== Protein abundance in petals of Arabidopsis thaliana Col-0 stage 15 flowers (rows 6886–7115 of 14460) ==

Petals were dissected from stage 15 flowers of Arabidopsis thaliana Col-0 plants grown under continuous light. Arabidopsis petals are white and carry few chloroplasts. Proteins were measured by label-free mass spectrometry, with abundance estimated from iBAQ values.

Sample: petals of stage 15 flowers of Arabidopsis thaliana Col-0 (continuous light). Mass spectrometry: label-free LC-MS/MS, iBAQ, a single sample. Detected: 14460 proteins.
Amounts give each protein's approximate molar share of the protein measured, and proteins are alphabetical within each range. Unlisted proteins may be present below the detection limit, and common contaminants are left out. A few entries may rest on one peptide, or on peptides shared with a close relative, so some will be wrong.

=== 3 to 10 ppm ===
Pathogen-associated molecular patterns-induced protein A70 (A70)
ABC transporter B family member 26, chloroplastic (ABCB26)
Alpha-crystallin domain-containing protein 22.3 (ACD22.3)
Phospholipid-transporting ATPase 2 (ALA2)
Homeobox-leucine zipper protein ANTHOCYANINLESS 2 (ANL2)
Allene oxide cyclase 3, chloroplastic (AOC3)
Two-component response regulator-like APRR1 (APRR1)
Histone-lysine N-methyltransferase ASHR2 (ASHR2)
Shaggy-related protein kinase kappa (ASK10)
SET domain-containing protein (At1g01920)
CHCH domain-containing protein (At1g02160)
Kinetochore protein (At1g02960)
Pre-mRNA-splicing factor 18 (At1g03140)
Zinc finger CCCH domain-containing protein 3 (At1g04990)
ARM repeat superfamily protein (At1g05960)
Alpha/beta hydrolase family protein (At1g15060)
Peptidyl-tRNA hydrolase, chloroplastic (At1g18440)
At1g19690 (At1g19690)
(thale cress) hypothetical protein (At1g21390)
Cyclin-D1-binding protein (At1g22970)
DUF220 domain-containing protein (At1g23690)
Uncharacterized protein (At1g24160)
Ubiquitin system component Cue protein (At1g27752)
UPF0426 protein At1g28150, chloroplastic (At1g28150)
TMPIT-like protein (At1g33230)
Adenylosuccinate lyase (At1g36280)
(thale cress) hypothetical protein (At1g48750)
Translation initiation factor eIF2B subunit delta (At1g48970)
P-loop containing nucleoside triphosphate hydrolases superfamily protein (At1g50140)
Large ribosomal subunit protein uL22c (At1g52370)
S-adenosyl-L-methionine-dependent methyltransferases superfamily protein (At1g55450)
Probable LRR receptor-like serine/threonine-protein kinase At1g56140 (At1g56140)
At1g61690 (At1g61690)
AT1G61980
non-specific serine/threonine protein kinase (At1g62950)
RING-type domain-containing protein (At1g68820)
(thale cress) hypothetical protein (At1g71080)
RNA polymerase II subunit A C-terminal domain phosphatase SSU72 (At1g73820)
Uncharacterized protein At1g76060 (At1g76060)
Thioredoxin Y1, chloroplastic (At1g76760)
Expressed protein (At2g17972)
CYP705A8 (At2g27000)
Zinc finger CCCH domain-containing protein 24 (At2g28450)
DNA topoisomerase 3-beta (At2g32000)
CRL2 (At2g33600)
Protein YIP (At2g39805)
Probable protein kinase At2g41970 (At2g41970)
Phospholipase A1-IIdelta (At2g42690)
At2g44200/F6E13.34 (At2g44200)
Putative extensin (At2g46630)
(thale cress) hypothetical protein (At3g02300)
peptidyl-tRNA hydrolase (At3g03010)
(thale cress) hypothetical protein (At3g05850)
RING/U-box superfamily protein (At3g06330)
Alanine--glyoxylate aminotransferase 2 homolog 3, mitochondrial (At3g08860)
At3g15110 (At3g15110)
mRNA cap guanine-N(7) methyltransferase 1 (At3g20650)
Amino-terminal region of chorein (At3g20720)
Acyl-CoA N-acyltransferases (NAT) superfamily protein (At3g22560)
Non-lysosomal glucosylceramidase (At3g24180)
At3g26990 (At3g26990)
Transducin/WD40 repeat-like superfamily protein (At3g45620)
Uncharacterized protein (At3g45630)
(thale cress) hypothetical protein (At3g47940)
AT3G48050
Uncharacterized protein At3g48195 (At3g48195)
RING/FYVE/PHD-type zinc finger family protein (At3g52100)
Ataxin-3 homolog (At3g54130)
Serine aminopeptidase S33 domain-containing protein (At3g55180)
F-box protein At3g58530 (At3g58530)
2-(3-amino-3-carboxypropyl)histidine synthase subunit 2 (At3g59630)
P-loop containing nucleoside triphosphate hydrolases superfamily protein (At4g04180)
Sugar transporter ERD6-like 14 (At4g04750)
DNA-directed RNA polymerase subunit (At4g07950)
Ribosome maturation factor (At4g10970)
NAD(P)-binding Rossmann-fold superfamily protein (At4g11410)
SPX domain-containing membrane protein At4g11810 (At4g11810)
Small nuclear ribonucleoprotein family protein (At4g18372)
AT4G23490 protein (At4g23490)
Thylakoid lumenal 17.9 kDa protein, chloroplastic (At4g24930)
Elongation factor P (EF-P) family protein (At4g26310)
ISI1 (At4g27750)
DNA topoisomerase (At4g31210)
Rho GTPase-activating protein (At4g33130)
At4g36190 (At4g36190)
AT4G36790
(thale cress) hypothetical protein (At4g38090)
Uncharacterized protein AT4g38760 (At4g38760)
Spatacsin carboxy-terminus protein (At4g39420)
acylphosphatase (At5g03370)
(thale cress) hypothetical protein (At5g04550)
Probable protein phosphatase 2C 69 (At5g10740)
At5g11730 (At5g11730)
Splicing factor 3B subunit 6-like protein (At5g12190)
Uncharacterized protein (At5g19151)
AT5G26850 protein (At5g26850)
Serine aminopeptidase S33 domain-containing protein (At5g38220)
At5g38980 (At5g38980)
Cystinosin homolog (At5g40670)
AT5G40690 protein (At5g40690)
Rab-GAP TBC domain-containing protein (At5g41940)
AT5G43400
(thale cress) hypothetical protein (At5g46710)
AT5G50650
L-dopachrome isomerase (At5g57170)
Core-2/I-branching beta-1,6-N-acetylglucosaminyltransferase family protein (At5g57270)
(thale cress) hypothetical protein (At5g57830)
Protein TAB2 homolog, chloroplastic (ATAB2)
Autophagy protein 5 (ATG5)
Probable beta-1,3-galactosyltransferase 14 (B3GALT14)
BAG family molecular chaperone regulator 3 (BAG3)
Probable sodium/metabolite cotransporter BASS6, chloroplastic (BASS6)
B-box zinc finger protein 18 (BBX18)
Bet1-like SNARE 1-1 (BET11)
Beta-galactosidase 3 (BGAL3)
Transcription factor bHLH3 (BHLH3)
Calcineurin-binding protein 1 (CABIN1)
Callose synthase 3 (CALS3)
Calcineurin B-like protein 1 (CBL1)
CBS domain-containing protein CBSX6 (CBSX6)
Casein kinase 1-like protein 7 (CKL7)
Casein kinase 1-like protein 8 (CKL8)
Calvin cycle protein CP12-2, chloroplastic (CP12-2)
Protein CHAPERONE-LIKE PROTEIN OF POR1, chloroplastic (CPP1)
CDPK-related kinase 8 (CRK8)
Cellulose synthase-like protein D3 (CSLD3)
Cleavage stimulation factor subunit 77 (CSTF77)
Peptidyl-prolyl cis-trans isomerase CYP95 (CYP95)
DET1- and DDB1-associated protein 1 (DDA1)
Protein DETOXIFICATION 13 (DTX13)
Eukaryotic translation initiation factor 5A-1 (ELF5A-1)
emb1974
Clathrin interactor EPSIN 3 (EPSIN3)
Expansin-A10 (EXPA10)
1-phosphatidylinositol-3-phosphate 5-kinase FAB1A (FAB1A)
FCS-Like Zinc finger 6 (FLZ6)
Probable inactive ATP-dependent zinc metalloprotease FTSHI 3, chloroplastic (FTSHI3)
Ent-kaur-16-ene synthase, chloroplastic (GA2)
Probable galacturonosyltransferase 6 (GAUT6)
Golgin candidate 2 (GC2)
Glycerophosphodiester phosphodiesterase GDPD2 (GDPD2)
Glycerol-3-phosphate dehydrogenase [NAD(+)] 2, chloroplastic (GLY1)
GLABROUS1 enhancer-binding protein-like 1 (GPL1)
Glycosyltransferase 6 (GT6)
Adenylylsulfatase HINT3 (HINT3)
ERAD-associated E3 ubiquitin-protein ligase HRD1B (HRD1B)
Interactor of constitutive active ROPs 3 (ICR3)
Indole glucosinolate O-methyltransferase 5 (IGMT5)
Probably inactive leucine-rich repeat receptor-like protein kinase IMK2 (IMK2)
Probable leucine-rich repeat receptor-like protein kinase IMK3 (IMK3)
Protein phosphatase 1 regulatory subunit INH3 (INH3)
Protein IQ-DOMAIN 19 (IQD19)
Probable beta-1,4-xylosyltransferase IRX10 (IRX10)
Lysine-specific demethylase JMJ27 (JMJ27)
K(+) efflux antiporter 3, chloroplastic (KEA3)
Calcium-binding protein KIC (KIC)
Protein disulfide-isomerase LQY1, chloroplastic (LQY1)
GTPase LSG1-1 (LSG1-1)
DNA replication licensing factor MCM4 (MCM4)
DNA replication licensing factor MCM5 (MCM5)
Mediator of RNA polymerase II transcription subunit 20a (MED20A)
Mediator of RNA polymerase II transcription subunit 27 (MED27)
Cell division topological specificity factor homolog, chloroplastic (MINE1)
Inositol oxygenase 2 (MIOX2)
Mitogen-activated protein kinase kinase 4 (MKK4)
NAC domain-containing protein 14 (NAC014)
Nicotinate N-methyltransferase 1 (NANMT1)
Serine/threonine-protein kinase Nek5 (NEK5)
Nuclear transcription factor Y subunit B-1 (NFYB1)
B3 domain-containing transcription factor NGA1 (NGA1)
Probable nucleolar protein 5-1 (NOP5-1)
Nudix hydrolase 9 (NUDT9)
O-fucosyltransferase 20 (OFUT20)
Outer envelope protein 64, mitochondrial (OM64)
Hyperosmolality-gated Ca2+ permeable channel 1.2 (OSCA1.2)
Probable protein S-acyltransferase 14 (PAT14)
Serine/threonine-protein kinase PBL36 (PBL36)
PLASMODESMATA CALLOSE-BINDING PROTEIN 5 (PDCB5)
Phototropin-1 (PHOT1)
Protein PHOSPHATE STARVATION RESPONSE 1 (PHR1)
Ascorbate transporter, chloroplastic (PHT4;4)
Phytochrome E (PHYE)
Phytolongin Phyl1.1 (PHYL1.1)
Probable aquaporin PIP2-8 (PIP2-8)
Plant intracellular Ras-group-related LRR protein 3 (PIRL3)
Probable pectinesterase/pectinesterase inhibitor 21 (PME21)
Pectinesterase inhibitor 3 (PMEI3)
Polyribonucleotide nucleotidyltransferase 2, mitochondrial (PNP2)
Probable protein phosphatase 2C 1 (PPC6-6)
Probable protein arginine N-methyltransferase 6 (PRMT6)
Ras-related protein RABE1e (RABE1E)
RHOMBOID-like protein 4 (RBL4)
Receptor like protein 29 (RLP29)
Rop guanine nucleotide exchange factor 13 (ROPGEF13)
Phosphoinositide phosphatase SAC3 (SAC3)
SAT32
Style cell-cycle inhibitor 1 (SCI1)
Putative defensin-like protein 240 (SCRL18)
Putative defensin-like protein 230 (SCRL24)
Protein SGT1 homolog A (SGT1A)
E3 SUMO-protein ligase SIZ1 (SIZ1)
Nonsense-mediated mRNA decay factor SMG7 (SMG7)
GCN5-related N-acetyltransferase 1, chloroplastic (SNAT2)
Probable sucrose-phosphatase 3a (SPP3A)
Squalene epoxidase 1 (SQE1)
Protein STRUBBELIG-RECEPTOR FAMILY 7 (SRF7)
Serine/threonine-protein kinase SRK2C (SRK2C)
Signal recognition particle 9 kDa protein (SRP9)
Protein STRICTOSIDINE SYNTHASE-LIKE 1 (SSL1)
Rhodanese-like domain-containing protein 8, chloroplastic (STR8)
Syntaxin-42 (SYP42)
Transcription initiation factor TFIID subunit 9 (TAF9)
Protein trichome birefringence-like 37 (TBL37)
Protein trichome birefringence-like 9 (TBL9)
Protein tesmin/TSO1-like CXC 5 (TCX5)
THO complex subunit 1 (THO1)
Mitochondrial import inner membrane translocase subunit TIM22-4 (TIM22-4)
Thymidine kinase b (TK1B)
Protein TORNADO 2 (TRN2)
Ubiquitin-conjugating enzyme E2 1 (UBC1)
Ubiquitin-conjugating enzyme E2 29 (UBC29)
Probable ubiquitin-like-specific protease 2B (ULP2B)
E3 ubiquitin-protein ligase UPL1 (UPL1)
E3 ubiquitin-protein ligase UPL6 (UPL6)
UDP-rhamnose/UDP-galactose transporter 2 (URGT2)
Putative vesicle-associated membrane protein 726 (VAMP726)
WPP domain-associated protein (WAP)
WPP domain-containing protein 1 (WPP1)
Protein EXPORTIN 1B (XPO1B)
Beta-1,2-xylosyltransferase (XYLT)